# Arabidopsis thaliana Col-0 leaf metabolites 12 h after Pseudomonas syringae pv. maculicola infection compared with uninfected leaves

Wild-type Col-0 Arabidopsis rosette leaves were sampled 12 hours after infection with the virulent bacterium Pseudomonas syringae pv. maculicola ES4326 and compared with leaves collected at 0 h. Infection by this pathogen activates salicylic acid signalling and oxylipin (jasmonate-pathway) metabolism. Metabolites were profiled by untargeted reverse-phase LC-MS in negative ion mode.

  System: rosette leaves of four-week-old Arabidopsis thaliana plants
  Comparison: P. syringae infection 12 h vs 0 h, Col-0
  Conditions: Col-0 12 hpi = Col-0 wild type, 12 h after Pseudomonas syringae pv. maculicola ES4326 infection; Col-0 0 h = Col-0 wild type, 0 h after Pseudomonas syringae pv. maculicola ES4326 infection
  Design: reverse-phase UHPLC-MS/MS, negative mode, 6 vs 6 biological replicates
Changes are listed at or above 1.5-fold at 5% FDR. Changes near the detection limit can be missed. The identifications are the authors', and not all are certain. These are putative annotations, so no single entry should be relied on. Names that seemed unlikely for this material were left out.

Of 96 compounds compared, 15 were higher and 18 lower in “Col-0 12 hpi” than in “Col-0 0 h”.

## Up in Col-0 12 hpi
  4-Hydroxybenzoic acid glucoside | 4.9x, 6/6 agree
  Inosine | 4.1x, 6/6 agree
  Allantoic acid | 3.5x, 6/6 agree
  Sulfo jasmonate | 3.4x, 6/6 agree
  dinor-OPDA | 3.1x, 6/6 agree
  9-OxoOTrE | 2.4x, 6/6 agree
  UDP-xylose | 2.4x, 6/6 agree
  Glutamine | 2.1x, 6/6 agree
  Tyr-Pro | 1.9x, 6/6 agree
  Xylulose 5-phosphate | 1.9x, 6/6 agree
  Histidine | 1.7x, 6/6 agree
  UMP | 1.7x, 6/6 agree
  GMP | 1.6x, 6/6 agree
  Xanthine | 1.5x, 6/6 agree
  Arginine | 1.5x, 6/6 agree

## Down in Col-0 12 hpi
  Glucobrassicin | 10x, 6/6 agree
  LPC 18:2 | 6.1x, 6/6 agree
  Sinapoyl malate | 4.7x, 6/6 agree
  8-Methylsulfinyloctyl glucosinolate | 4.3x, 6/6 agree
  4-Methoxyglucobrassicin | 3.7x, 6/6 agree
  LPE 18:3 | 3.4x, 6/6 agree
  LPE 18:2 | 2.9x, 6/6 agree
  Citric acid | 2.8x, 6/6 agree
  Glutamic acid | 2.4x, 6/6 agree
  Sinapoyl hexoside | 2.2x, 6/6 agree
  Glucoalyssin | 2.1x, 6/6 agree
  Pheophorbide A | 1.9x, 6/6 agree
  Glucose | 1.8x, 6/6 agree
  Dehydroascorbic acid | 1.8x, 6/6 agree
  Threonic acid | 1.6x, 6/6 agree
  Orotic acid | 1.6x, 6/6 agree
  LPC 16:0 | 1.6x, 6/6 agree
  DGMG 18:3 | 1.5x, 6/6 agree

Rising compounds include the jasmonate precursor dinor-OPDA and its inactivation product sulfated 12-hydroxyjasmonate, 4-hydroxybenzoic acid glucoside, and the purine catabolites inosine and allantoic acid. Falling compounds include glucosinolates, led by glucobrassicin, along with sinapoyl esters and lysophospholipids. The comparison is against 0 h leaves, not mock-inoculated leaves at 12 h, so diurnal changes are included.